**Lipidome remodelling across Anopheles gambiae embryogenesis, 4–6 h versus 36–38 h after laying**

Embryos of the malaria mosquito Anopheles gambiae were collected early (4–6 hours) and late (36–38 hours) after oviposition and their lipids were profiled by LC-MS. The embryos came from mothers injected with control double-stranded RNA against GFP, so the comparison follows normal development. During this period the embryo draws on maternally deposited yolk lipids while it builds membranes for new cells and tissues.

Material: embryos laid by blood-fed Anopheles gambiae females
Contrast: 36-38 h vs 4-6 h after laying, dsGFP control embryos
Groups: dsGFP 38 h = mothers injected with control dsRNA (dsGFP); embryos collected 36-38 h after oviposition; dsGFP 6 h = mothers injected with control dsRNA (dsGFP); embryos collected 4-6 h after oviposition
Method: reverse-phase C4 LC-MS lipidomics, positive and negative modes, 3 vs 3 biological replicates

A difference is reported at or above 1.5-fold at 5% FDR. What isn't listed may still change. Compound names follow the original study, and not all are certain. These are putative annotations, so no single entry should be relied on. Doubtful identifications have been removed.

Of 56 compounds compared, 13 were higher and 15 lower in “dsGFP 38 h” than in “dsGFP 6 h”.

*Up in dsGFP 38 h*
name	fold_change	same_direction_in	q
PI 18:1_18:1	24x	3/3	0.02
PI 16:1_18:1	19x	3/3	0.03
Cer 14:1;O2/18:0	6x	3/3	0.01
PI 18:1_18:2	4.3x	3/3	0.05
HexCer 14:1;O2/20:0	4.2x	3/3	0.01
Cer 14:1;O2/22:0	3.3x	3/3	0.02
PE 18:0_18:1	2.7x	3/3	0.01
Cer 14:1;O2/20:0	2.4x	3/3	0.02
PC 36:1	2.2x	3/3	0.03
PC 36:3	2x	3/3	0.02
PC 30:0	1.7x	3/3	0.03
PE 18:1_18:1	1.7x	3/3	0.02
PC 36:4	1.6x	3/3	0.02

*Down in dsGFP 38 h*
metabolite	fold_change	same_direction_in	q
Cer 14:0;O2/18:0	18x	3/3	0.01
DG 16:0_18:1	3.1x	3/3	0.03
DG 16:1_16:1	2.5x	3/3	0.02
TG 16:0_16:0_16:1	2.2x	3/3	0.02
DG 16:1_18:1	2.2x	3/3	0.03
TG 16:0_16:1_16:1	2.1x	3/3	0.02
TG 16:0_16:1_18:1	1.9x	3/3	0.03
TG 16:1_16:1_16:1	1.9x	3/3	0.02
TG 16:0_16:0_18:1	1.9x	3/3	0.05
TG 14:0_16:1_16:1	1.9x	3/3	0.01
TG 14:0_16:0_16:1	1.8x	3/3	0.01
TG 16:1_16:1_18:1	1.7x	3/3	0.03
DG 18:1_18:2	1.7x	3/3	0.04
TG 18:1_18:2_18:2	1.6x	3/3	0.04
DG 16:1_18:2	1.5x	3/3	0.02

Di- and triacylglycerols fall moderately, consistent with use of stored neutral lipid. Phosphatidylinositols, several phosphatidylcholines and phosphatidylethanolamines, and ceramides on a 14:1 sphingoid base all rise. A dihydroceramide on a saturated 14:0 base drops steeply, which fits conversion of dihydroceramides into unsaturated ceramides as development proceeds.